# Naringenin 7-O-glucoside

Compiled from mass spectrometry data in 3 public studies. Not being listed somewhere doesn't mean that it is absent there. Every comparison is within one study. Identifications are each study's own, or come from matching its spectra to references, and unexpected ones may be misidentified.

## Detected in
• root (Prunus mume with Prunus persica) [1 study]
• fruit (Solanum lycopersicum) [1 study]
• leaf (Vitis vinifera) [1 study]

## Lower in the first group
• Prunus mume rootstock vs Prunus persica rootstock, in root graft interface of Prunus mume 'Longyan' grafted plants: 19x (n=6)